== Polar serum metabolites in human natural bodybuilders after maximal cycling exercise versus at rest ==

The participants were male natural bodybuilders, whose serum was drawn after an overnight fast and five minutes after a ramped cycling test to exhaustion. Hydrophilic metabolites were profiled by untargeted LC-MS/MS in positive ion mode. Acetylcarnitine (CAR 2:0) carries acetyl groups out of mitochondria when acetyl-CoA accumulates faster than the citric acid cycle can use it.

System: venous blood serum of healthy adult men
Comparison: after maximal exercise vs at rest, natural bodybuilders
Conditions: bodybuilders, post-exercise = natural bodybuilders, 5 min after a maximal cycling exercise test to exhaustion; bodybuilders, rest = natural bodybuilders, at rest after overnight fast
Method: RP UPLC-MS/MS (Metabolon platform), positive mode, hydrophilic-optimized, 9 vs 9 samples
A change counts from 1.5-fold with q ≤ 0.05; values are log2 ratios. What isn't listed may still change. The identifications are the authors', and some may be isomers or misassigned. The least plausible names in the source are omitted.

Of 243 compounds compared, 7 were higher and 3 lower in “bodybuilders, post-exercise” than in “bodybuilders, rest”.

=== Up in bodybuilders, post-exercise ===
Metabolite,Log2 ratio,Same direction in,q
Succinic acid,+1.8,9/9,5e-07
Phosphate,+1.3,9/9,0.0007
N-Acetylleucine,+0.8,9/9,0.006
N-Acetylproline,+0.8,8/8,0.01
Argininosuccinic acid,+0.7,9/9,0.02
Phosphoethanolamine,+0.6,9/9,0.01
CAR 2:0,+0.6,9/9,0.02

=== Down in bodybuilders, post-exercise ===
Molecule,Log2 ratio,Same direction in,q
Cysteinesulfinic acid,-1.3,9/9,0.02
Spermidine,-1.2,9/9,0.02
Oxindolylalanine,-0.9,8/8,0.03

Succinate and inorganic phosphate rise the most, together with acetylcarnitine, phosphoethanolamine and N-acetylated amino acids, which fits heavy energy turnover in working muscle. Cysteine sulfinic acid, spermidine and oxindolylalanine decrease. The other groups share this pattern after the test.